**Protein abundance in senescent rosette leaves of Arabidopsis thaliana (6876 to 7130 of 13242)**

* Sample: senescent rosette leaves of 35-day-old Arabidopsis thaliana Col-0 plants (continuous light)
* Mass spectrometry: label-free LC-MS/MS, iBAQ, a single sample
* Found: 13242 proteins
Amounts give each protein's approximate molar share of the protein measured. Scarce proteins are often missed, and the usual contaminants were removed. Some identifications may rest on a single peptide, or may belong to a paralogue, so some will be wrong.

Transcription factor TGA6 (TGA6): 4.7 ppm; Probable alpha,alpha-trehalose-phosphate synthase [UDP-forming] 9 (TPS9): 4.7 ppm; Regulator of chromosome condensation (RCC1) family protein (At4g14368): 4.7 ppm; Probable pre-mRNA-splicing factor ATP-dependent RNA helicase DEAH4 (At1g27900): 4.7 ppm; Probable methyltransferase PMT23 (At2g40280): 4.7 ppm; Gibberellin-regulated protein 11 (GASA11): 4.7 ppm; AT4G30996: 4.7 ppm; PUB 62/63 C-terminal domain-containing protein (At3g19895): 4.7 ppm; Cationic amino acid transporter 5 (CAT5): 4.7 ppm; Peptidyl serine alpha-galactosyltransferase (SERGT1): 4.7 ppm; Nuclear pore complex protein NUP88 (NUP88): 4.7 ppm.
Phosphatidate phosphatase PAH1 (PAH1): 4.7 ppm; E3 ubiquitin-protein ligase PRT6 (PRT6): 4.7 ppm; TrmE-type G domain-containing protein (At1g78010): 4.7 ppm; Serine/threonine-protein kinase TOUSLED (TOUSLED): 4.7 ppm; Alcohol dehydrogenase-like 6 (At5g24760): 4.7 ppm; At5g18760 (At5g18760): 4.7 ppm; Zinc finger CCCH domain-containing protein 26 (ZFN2): 4.7 ppm; U-box domain-containing protein 14 (PUB14): 4.7 ppm; AT1G06500 protein (At1g06500): 4.7 ppm; Calmodulin-binding receptor-like cytoplasmic kinase 3 (CRCK3): 4.7 ppm; Bet1-like protein At4g14600 (At4g14600): 4.7 ppm.
Probable alpha,alpha-trehalose-phosphate synthase [UDP-forming] 10 (TPS10): 4.7 ppm; (thale cress) hypothetical protein (At3g23760): 4.7 ppm; High mobility group B protein 5 (HMGB5): 4.7 ppm; Auxilin-related protein 2 (At4g12770): 4.7 ppm; Tubulin-folding cofactor C (TFCC): 4.7 ppm; Anaphase-promoting complex subunit 7 (APC7): 4.7 ppm; IPI:B2: 4.7 ppm; Alpha/beta-Hydrolases superfamily protein (At5g21950): 4.7 ppm; Actin-related protein 9 (ARP9): 4.7 ppm; DExH-box ATP-dependent RNA helicase DExH1 (At2g35920): 4.7 ppm; Xylulose 5-phosphate/phosphate translocator, chloroplastic (XPT): 4.7 ppm.
Uncharacterized protein At5g51220 (At5g51220): 4.7 ppm; AT1G36390: 4.6 ppm; E3 ubiquitin-protein ligase WAVH1 (WAVH1): 4.6 ppm; Heat stress transcription factor A-5 (HSFA5): 4.6 ppm; Autophagy-related protein 8e (ATG8E): 4.6 ppm; At3g54290 (At3g54290): 4.6 ppm; Serine/threonine-protein kinase Nek7 (NEK7): 4.6 ppm; PRLI-interacting factor A (At5g19900): 4.6 ppm; (thale cress) hypothetical protein (At4g10330): 4.6 ppm; Polyketide cyclase/dehydrase and lipid transport superfamily protein (At2g25770): 4.6 ppm; VQ domain-containing protein (At5g65170): 4.6 ppm.
Peptidyl-prolyl cis-trans isomerase CYP21-2 (CYP21-2): 4.6 ppm; Probable LRR receptor-like serine/threonine-protein kinase At4g36180 (At4g36180): 4.6 ppm; Zinc finger CCCH domain-containing protein 3 (At1g04990): 4.6 ppm; ERAD-associated E3 ubiquitin-protein ligase HRD1A (HRD1A): 4.6 ppm; ABC transporter G family member 31 (ABCG31): 4.6 ppm; Protein TRACHEARY ELEMENT DIFFERENTIATION-RELATED 7 (TED7): 4.6 ppm; Defective in cullin neddylation protein (At3g12760): 4.6 ppm; Transcription initiation factor TFIID subunit 6 (TAF6): 4.6 ppm; Protein LSD1 (LSD1): 4.6 ppm; Alanine--glyoxylate aminotransferase 2 homolog 2, mitochondrial (AGT3): 4.6 ppm; Uncharacterized protein AT4g32920 (At4g32920): 4.6 ppm.
ABC transporter C family member 3 (ABCC3): 4.6 ppm; Chaperone protein dnaJ 50 (C50): 4.6 ppm; Protein indeterminate-domain 4, chloroplastic (IDD4): 4.6 ppm; Exportin-T (PSD): 4.6 ppm; Cytochrome c oxidase subunit 6b-3 (COX6B-3): 4.6 ppm; Nucleolar histone methyltransferase-related protein (At2g40020): 4.6 ppm; Cyclin-H1-1 (CYCH1-1): 4.6 ppm; Probable ubiquitin-like-specific protease 2B (ULP2B): 4.6 ppm; Copper transporter 5 (COPT5): 4.6 ppm; Pentatricopeptide repeat-containing protein At3g15590, mitochondrial (At3g15590): 4.6 ppm; Abscisic acid receptor PYL9 (PYL9): 4.6 ppm.
Protein BLISTER (BLI): 4.6 ppm; Putative 1-phosphatidylinositol-3-phosphate 5-kinase FAB1D (FAB1D): 4.6 ppm; RNA polymerase II C-terminal domain phosphatase-like 1 (CPL1): 4.6 ppm; Translocase of chloroplast 90, chloroplastic (TOC90): 4.6 ppm; Methyl-CpG-binding domain-containing protein 2 (MBD2): 4.6 ppm; Vacuolar ATPase assembly integral membrane protein VMA21 homolog (At2g31710): 4.6 ppm; CYP708A3 (At1g78490): 4.6 ppm; Cation-chloride cotransporter 1 (CCC1): 4.6 ppm; Chaperone protein dnaJ C76, chloroplastic (DJC76): 4.6 ppm; Sec20 C-terminal domain-containing protein (At3g24315): 4.6 ppm; Pre-mRNA cleavage factor Im 25 kDa subunit 1 (CFIS1): 4.6 ppm.
At5g53043 (At5g53045): 4.6 ppm; Uncharacterized protein At1g48110 (At1g48110): 4.6 ppm; (thale cress) hypothetical protein (At3g10210): 4.6 ppm; DNA helicase (At2g03270): 4.6 ppm; Protein RER1B (RER1B): 4.5 ppm; Single-stranded DNA-binding protein WHY2, mitochondrial (WHY2): 4.5 ppm; Xyloglucan O-acetyltransferase 1 (AXY4): 4.5 ppm; Transcription initiation factor TFIID subunit 5 (TAF5): 4.5 ppm; At4g05400 (At4g05400): 4.5 ppm; Large ribosomal subunit protein uL2mz, N-terminal part (RPL2-N): 4.5 ppm; Uncharacterized protein (At1g33050): 4.5 ppm.
Polyadenylate-binding protein-interacting protein 3 (CID3): 4.5 ppm; Nuclear transport factor 2 (NTF2) family protein (At3g09250): 4.5 ppm; Zinc-finger homeodomain protein 9 (ZHD9): 4.5 ppm; Small ribosomal subunit protein bTHXc (RPS31): 4.5 ppm; Calcium-binding protein CP1 (CP1): 4.5 ppm; Protein ALTERED PHOSPHATE STARVATION RESPONSE 1 (APSR1): 4.5 ppm; Syntaxin-42 (SYP42): 4.5 ppm; Myb domain protein (At3g27340): 4.5 ppm; F-box protein SKIP16 (SKIP16): 4.5 ppm; Putative zinc-finger protein (At3g62240): 4.5 ppm; Transcriptional corepressor LEUNIG (LUG): 4.5 ppm.
(thale cress) hypothetical protein (At1g48750): 4.5 ppm; F18O14.9 (At1g19370): 4.5 ppm; Ethylene response sensor 2 (ERS2): 4.5 ppm; FAM136A-like protein (DUF842) (At2g43720): 4.5 ppm; Uncharacterized protein At2g24330 (At2g24330): 4.5 ppm; Non-specific phospholipase C4 (NPC4): 4.5 ppm; mRNA-decapping enzyme subunit 2 (DCP2): 4.5 ppm; Basic leucine zipper 25 (BZIP25): 4.5 ppm; AT1G45688: 4.5 ppm; AT1g27100/T7N9_16 (At5g54855): 4.5 ppm; (thale cress) hypothetical protein (At5g46620): 4.5 ppm.
Calmodulin-binding receptor-like cytoplasmic kinase 2 (CRCK2): 4.5 ppm; Glycine-rich domain-containing protein 1 (GRDP1): 4.5 ppm; F14O10.3 protein (At1g20370): 4.5 ppm; AT1G21660 protein (At1g21660): 4.5 ppm; Folylpolyglutamate synthase (FPGS3): 4.5 ppm; LEAF RUST 10 DISEASE-RESISTANCE LOCUS RECEPTOR-LIKE PROTEIN KINASE-like 1.3 (LRK10L-1.3): 4.5 ppm; F11M15.10 protein (At1g51240): 4.5 ppm; Auxin response factor 2 (ARF2): 4.5 ppm; Small ribosomal subunit protein uS12m (RPS12): 4.5 ppm; Neprosin PEP catalytic domain-containing protein (At5g18460): 4.5 ppm; Serine/threonine-protein kinase STY8 (STY8): 4.5 ppm.
DNA repair protein XRCC4 (XRCC4): 4.5 ppm; L-type lectin-domain containing receptor kinase I.9 (LECRK19): 4.5 ppm; Large ribosomal subunit protein eL33x (RPL35AD): 4.5 ppm; Probable serine/threonine-protein kinase SIS8 (SIS8): 4.5 ppm; Probable plastidic glucose transporter 1 (At1g05030): 4.4 ppm; O-fucosyltransferase 1 (OFUT1): 4.4 ppm; Protein PHOX3 (PHOX3): 4.4 ppm; Glycerol-3-phosphate 2-O-acyltransferase 4 (GPAT4): 4.4 ppm; Paramyosin-like protein (At4g32560): 4.4 ppm; AT2G20550 protein (At2g20550): 4.4 ppm; Uncharacterized protein (At5g23490): 4.4 ppm.
PRA1 family protein B3 (PRA1B3): 4.4 ppm; GD3B (At4g20720): 4.4 ppm; 1-deoxy-D-xylulose-5-phosphate synthase, chloroplastic (DXS): 4.4 ppm; Cysteine-rich receptor-like protein kinase 11 (CRK11): 4.4 ppm; Phosphatidate cytidylyltransferase, mitochondrial (At3g47630): 4.4 ppm; ABC transporter G family member 22 (ABCG22): 4.4 ppm; Protein STRUBBELIG-RECEPTOR FAMILY 7 (SRF7): 4.4 ppm; KH domain-containing protein (At4g10070): 4.4 ppm; Protein trichome birefringence-like 39 (TBL39): 4.4 ppm; Uncharacterized protein At2g36480 (At2g36480): 4.4 ppm; Probable LRR receptor-like serine/threonine-protein kinase At1g29720 (RFK1): 4.4 ppm.
Alcohol dehydrogenase transcription factor Myb/SANT-like family protein (At2g44730): 4.4 ppm; Proline-rich receptor-like protein kinase PERK15 (PERK15): 4.4 ppm; ABC transporter C family member 10 (ABCC10): 4.4 ppm; Translation initiation factor IF-2, mitochondrial (At4g11160): 4.4 ppm; Nudix hydrolase 6 (NUDT6): 4.4 ppm; Golgi SNAP receptor complex member 1-1 (GOS11): 4.4 ppm; At1g51540 (At1g51540): 4.4 ppm; PHD finger protein ING2 (ING2): 4.4 ppm; SUB1: 4.4 ppm; Hydroxyacylglutathione hydrolase 1, mitochondrial (GLX2-1): 4.4 ppm; F-box/kelch-repeat protein At3g06570 (At3g06570): 4.4 ppm.
Neprosin PEP catalytic domain-containing protein (At5g56530): 4.4 ppm; Cytochrome P450 71A27 (CYP71A27): 4.4 ppm; C-terminal binding protein AN (AN): 4.4 ppm; UDP-N-acetylglucosamine transferase subunit ALG14 (At4g18230): 4.4 ppm; peptidyl-tRNA hydrolase (At3g03010): 4.4 ppm; Lung seven transmembrane receptor family protein (At1g61670): 4.4 ppm; RRM domain-containing protein (At3g01210): 4.4 ppm; Probable UDP-N-acetylglucosamine--peptide N-acetylglucosaminyltransferase SPINDLY (SPY): 4.4 ppm; ABC transporter G family member 13 (ABCG13): 4.4 ppm; Signal transducer, putative (DUF3550/UPF0682) (At4g40050): 4.4 ppm; DNA topoisomerase 6 subunit A (TOP6A): 4.4 ppm.
Phospholipid-transporting ATPase 10 (ALA10): 4.4 ppm; DNA photolyase (At4g25290): 4.4 ppm; ATP-dependent Clp protease adapter protein CLPS1, chloroplastic (CPLS1): 4.4 ppm; (thale cress) hypothetical protein (At5g13350): 4.4 ppm; BSD domain-containing protein (At2g10950): 4.4 ppm; Protein SUPPRESSOR OF GENE SILENCING 3 (SGS3): 4.4 ppm; Serine/threonine-protein kinase BSK2 (BSK2): 4.4 ppm; Rab-GAP TBC domain-containing protein (At5g41940): 4.4 ppm; Cation/H(+) antiporter 20 (CHX20): 4.3 ppm; Zinc finger CCCH domain-containing protein 51 (At5g06420): 4.3 ppm; UDP-galactose transporter 1 (UDP-GALT1): 4.3 ppm.
Gibberellin-regulated protein 7 (GASA7): 4.3 ppm; F5D14.24 protein (At1g32460): 4.3 ppm; Uncharacterized protein (At4g03150): 4.3 ppm; CLP protease regulatory subunit CLPX2, mitochondrial (CLPX2): 4.3 ppm; Zinc finger CCCH domain-containing protein 42 (At3g47120): 4.3 ppm; Probable alkaline/neutral invertase F (INVF): 4.3 ppm; E3 ubiquitin-protein ligase UPL6 (UPL6): 4.3 ppm; UDP-glucuronic acid decarboxylase 6 (UXS6): 4.3 ppm; RRM domain-containing protein (At1g67950): 4.3 ppm; Kinesin-like protein KIN-UC (KINUC): 4.3 ppm; Tetratricopeptide repeat (TPR)-like superfamily protein (At5g02130): 4.3 ppm.
Glutathione S-transferase U24 (GSTU24): 4.3 ppm; Protein RTF1 homolog (VIP5): 4.3 ppm; RNA-binding (RRM/RBD/RNP motifs) family protein (At1g78260): 4.3 ppm; Dem-like protein (At4g33400): 4.3 ppm; Late embryogenesis abundant protein LEA-2 subgroup domain-containing protein (At4g23610): 4.3 ppm; Probable serine/threonine protein phosphatase 2A regulatory subunit B''delta (B''DELTA): 4.3 ppm; ABC transporter C family member 8 (ABCC8): 4.3 ppm; Probable protein phosphatase 2C 55 (At4g16580): 4.3 ppm; Large ribosomal RNA subunit accumulation protein YCED homolog 1, chloroplastic (At3g19810): 4.3 ppm; Homeobox protein knotted-1-like 3 (KNAT3): 4.3 ppm; Protein RETICULATA-RELATED 1, chloroplastic (RER1): 4.3 ppm.
Filament-like plant protein 7 (FPP7): 4.3 ppm; Peptidyl-tRNA hydrolase, chloroplastic (At1g18440): 4.3 ppm; Glutamine-rich protein (At5g17510): 4.3 ppm; PfkB-like carbohydrate kinase family protein (At5g43910): 4.3 ppm; Homeobox protein knotted-1-like 5 (KNAT5): 4.3 ppm; Plasmodesmata-located protein 6 (PDLP6): 4.3 ppm; Crooked neck protein, putative / cell cycle protein (At5g41770): 4.3 ppm; AT5G17270: 4.3 ppm; 5'-adenylylsulfate reductase 1, chloroplastic (APR1): 4.3 ppm; Kinesin-like protein KIN-13B (KIN13B): 4.3 ppm; Protein PIN-LIKES 3 (PILS3): 4.3 ppm.
Nodulin-like protein (At5g50630): 4.3 ppm; DNA topoisomerase (At4g31210): 4.3 ppm; Sugar transporter ERD6-like 2 (SUGTL3): 4.3 ppm; At2g44230/F4I1.4 (At2g44230): 4.3 ppm; Flavonol 3-O-glucosyltransferase UGT76E12 (UGT76E12): 4.3 ppm; UDP-glycosyltransferase 73B5 (UGT73B5): 4.3 ppm; Large ribosomal subunit protein uL30m (At5g55140): 4.2 ppm; (thale cress) hypothetical protein (At2g16660): 4.2 ppm; Serine/threonine protein phosphatase 2A 57 kDa regulatory subunit B' theta isoform (B'THETA): 4.2 ppm; Transcription initiation factor TFIID subunit 4b (TAF4B): 4.2 ppm; DEAD-box ATP-dependent RNA helicase 22 (RH22): 4.2 ppm.
AT1G13340: 4.2 ppm; Subtilisin-like protease SBT2.1 (SBT2.1): 4.2 ppm; Probable serine/threonine-protein kinase PIX13 (PIX13): 4.2 ppm; tRNA pseudouridine(55) synthase (At1g20410): 4.2 ppm; Cytochrome P450 76C1 (CYP76C1): 4.2 ppm; DUF724 domain-containing protein 1 (DUF1): 4.2 ppm; Protein trichome birefringence-like 32 (TBL32): 4.2 ppm; SAM-dependent MTase RsmB/NOP-type domain-containing protein (At5g66180): 4.2 ppm; Shaggy-related protein kinase alpha (ASK1): 4.2 ppm; Probable disease resistance protein At5g66910 (At5g66910): 4.2 ppm; Histone deacetylase 8 (HDA8): 4.2 ppm.
TMPIT-like protein (At1g33230): 4.2 ppm; Cysteine-rich receptor-like protein kinase 3 (CRK3): 4.2 ppm; E3 ubiquitin-protein ligase JMJ24 (JMJ24): 4.2 ppm; Gamma-tubulin complex component 3 (GCP3): 4.2 ppm; SWI/SNF complex subunit SWI3C (SWI3C): 4.2 ppm; Protein ABA AND ROS SENSITIVE 1 (ARS1): 4.2 ppm; Leucine-rich repeat-containing N-terminal plant-type domain-containing protein (At3g17640): 4.2 ppm; WAT1-related protein At2g37460 (At2g37460): 4.2 ppm; Protein MAIN-LIKE 1 (MAIL1): 4.2 ppm; Phospholipase-like protein (PEARLI 4) family protein (At2g20950): 4.2 ppm; Nuclear pore complex protein NUP35 (NUP35): 4.2 ppm.
WD repeat domain-containing protein 83 (At5g64730): 4.2 ppm; Fimbrin-1 (FIM1): 4.2 ppm; AT5G40690 protein (At5g40690): 4.2 ppm; Beta-1,3-glucanase-like protein (At5g42720): 4.2 ppm; Phytoene synthase 1, chloroplastic (PSY1): 4.2 ppm; Uncharacterized membrane protein At3g27390 (At3g27390): 4.2 ppm; Glycosyltransferase-like KOBITO 1 (ELD1): 4.2 ppm; Presenilin-like protein At2g29900 (At2g29900): 4.1 ppm; Uncharacterized protein At5g18230 (At5g18230): 4.1 ppm; Cationic amino acid transporter 8, vacuolar (CAT8): 4.1 ppm; Plant intracellular Ras-group-related LRR protein 3 (PIRL3): 4.1 ppm.
At2g32650 (At2g32650): 4.1 ppm; Iron-sulfur protein required for NADH dehydrogenase, mitochondrial (INDH): 4.1 ppm.